# Metabolites in Streptococcus pneumoniae ear isolate 180/2 (serotype 3) grown on glucose, GC-MS

A serotype 3 pneumococcal strain isolated from an ear infection was grown in RPMI with 0.5% glucose to mid-exponential phase. After quenching and repeated washing in cold PBS, cells were extracted with methanol/water. Metabolites were measured by targeted GC-MS and identified against authentic standards.

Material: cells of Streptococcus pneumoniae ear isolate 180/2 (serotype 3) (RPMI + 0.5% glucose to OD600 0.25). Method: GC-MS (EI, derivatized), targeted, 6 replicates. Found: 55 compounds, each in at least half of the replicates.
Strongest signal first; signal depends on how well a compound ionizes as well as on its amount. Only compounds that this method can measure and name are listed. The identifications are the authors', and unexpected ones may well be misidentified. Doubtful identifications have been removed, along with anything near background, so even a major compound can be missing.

| rank | metabolite |
| --- | --- |
| 1 | Glycine |
| 2 | Leucine |
| 3 | Valine |
| 4 | Alanine |
| 5 | Lactic acid |
| 6 | Aspartic acid |
| 7 | Isoleucine |
| 8 | Serine |
| 9 | 3-Phosphoglyceric acid |
| 10 | Proline |
| 11 | Phenylalanine |
| 12 | Threonine |
| 13 | Uracil |
| 14 | Nicotinamide |
| 15 | Glycerol 3-phosphate |
| 16 | myo-Inositol |
| 17 | Glutamic acid |
| 18 | Ornithine |
| 19 | Myristic acid |
| 20 | Lauric acid |
| 21 | Uridine |
| 22 | Fructose |
| 23 | 2-Phosphoglyceric acid |
| 24 | Ribose 5-phosphate |
| 25 | Adenine |
| 26 | Thymine |
| 27 | Succinic acid |
| 28 | Maltose |
| 29 | Ethanolamine |
| 30 | Sedoheptulose 7-phosphate |
| 31 | Asparagine |
| 32 | Cysteine |
| 33 | Phosphoenolpyruvic acid |
| 34 | Adenosine |
| 35 | Nicotinic acid |
| 36 | Fumaric acid |
| 37 | Pyruvic acid |
| 38 | Putrescine |
| 39 | Hypoxanthine |
| 40 | Arginine |
| 41 | Methionine |
| 42 | Orotic acid |
| 43 | Ribitol |
| 44 | Guanine |
| 45 | Ribose |
| 46 | 2-Oxoglutaric acid |
| 47 | Homoserine |
| 48 | Glutamine |
| 49 | Citric acid |
| 50 | 6-Phosphogluconic acid |
| 51 | Inosine |
| 52 | Thymidine |
| 53 | Dihydroorotic acid |
| 54 | Malic acid |
| 55 | Phosphoethanolamine |

Glycine, leucine, valine and alanine lead this profile, together with lactic acid from homolactic fermentation. Glutamic acid and ornithine fall well down the list.